== TG 18:0_18:0_18:0 ==

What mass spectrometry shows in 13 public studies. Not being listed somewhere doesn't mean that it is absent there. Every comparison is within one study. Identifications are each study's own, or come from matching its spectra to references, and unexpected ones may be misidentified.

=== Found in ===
- coelomic fluid (Azumapecten farreri)  1 study
- peripheral blood mononuclear cells (Homo sapiens)  1 study
- HCT116 cells (Homo sapiens)  1 study
- NCI-H460 cells (Homo sapiens)  1 study
- HEC-1-B cells (Homo sapiens)  1 study
- lung (Homo sapiens)  1 study
- blood plasma (Homo sapiens)  1 study
- corpus callosum (Homo sapiens)  1 study
- PANC-1 cells (Homo sapiens)  1 study
- skin wound (Mus musculus)  1 study
- blood plasma (Mus musculus)  1 study
- milk (Mus musculus)  1 study
- liver (Sus scrofa)  1 study